Amino acids and biogenic amines in bone marrow aspirate plasma of rhesus macaques early in Plasmodium knowlesi infection

Rhesus macaques were infected with Plasmodium knowlesi sporozoites and sampled repeatedly during acute infection. Bone marrow was aspirated from the iliac crest into EDTA under ketamine anaesthesia at the first sampling point, and the cell-free fluid was separated by centrifugation. Amino acids and biogenic amines were quantified by targeted LC-MS/MS.

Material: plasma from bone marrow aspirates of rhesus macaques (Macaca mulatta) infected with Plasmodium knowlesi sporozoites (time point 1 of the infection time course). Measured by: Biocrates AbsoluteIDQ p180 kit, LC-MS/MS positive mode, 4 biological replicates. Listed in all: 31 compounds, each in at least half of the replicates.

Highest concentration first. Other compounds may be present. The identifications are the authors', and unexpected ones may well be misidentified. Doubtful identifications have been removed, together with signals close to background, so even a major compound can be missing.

- Glutamine
- Alanine
- Lysine
- Proline
- Valine
- Leucine
- Serine
- Taurine
- Histidine
- Glutamic acid
- Arginine
- Threonine
- Isoleucine
- Creatinine
- Phenylalanine
- Asparagine
- Tryptophan
- Tyrosine
- Ornithine
- Citrulline
- Aspartic acid
- 2-Aminoadipic acid
- Kynurenine
- Spermidine
- N-Acetylornithine
- Putrescine
- ADMA
- Spermine
- Methionine sulfoxide
- Serotonin
- Carnosine

The amino acid pattern closely resembles circulating plasma, with glutamine, alanine and lysine highest, which is expected because marrow aspirates contain a good deal of blood. Aspartate, spermidine, N-acetylornithine and serotonin are quantified here as well. Aspartate and spermidine are largely intracellular and serotonin is platelet-stored, so they may partly come from cells in the aspirate.